== Metabolite differences between fruit stalk and calyx of ripe yellow pepper (negative ion mode) ==

Ripe yellow Capsicum annuum fruits were separated into stalk, calyx, pericarp, placenta and seeds and extracted for untargeted LC-MS metabolomics. Here the stalk (stipe), which connects the fruit to the plant and carries its vascular supply, is compared with the calyx that sits directly on the fruit. Each sample pooled three fruits from a single plant.

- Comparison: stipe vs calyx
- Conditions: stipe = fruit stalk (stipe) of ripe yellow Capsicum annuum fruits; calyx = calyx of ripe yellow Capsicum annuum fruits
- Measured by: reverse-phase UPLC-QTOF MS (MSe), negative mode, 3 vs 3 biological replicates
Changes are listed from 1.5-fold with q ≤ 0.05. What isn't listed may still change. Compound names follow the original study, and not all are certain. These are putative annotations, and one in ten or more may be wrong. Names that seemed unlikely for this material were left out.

Of 35 compounds tested, 8 were higher and 4 lower in “stipe” than in “calyx”.

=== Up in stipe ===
- Tryptophan; 4.6×
- Protocatechuic acid; 4.6×
- Leu-Gln; 4×
- Isocitric acid; 3×
- LPE 16:0; 2.4×
- Leu-Phe; 2.1×
- Stearic acid; 1.9×
- Malic acid; 1.8×

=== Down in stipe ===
- Ala-Glu; 26×
- Ribose; 3.4×
- Mannose 6-phosphate; 2.7×
- UMP; 2.4×

Tryptophan, protocatechuic acid and the organic acids isocitrate and malate are higher in the stalk. The dipeptide Ala-Glu shows the sharpest drop, with ribose, mannose 6-phosphate and UMP also lower in the stalk than in the calyx.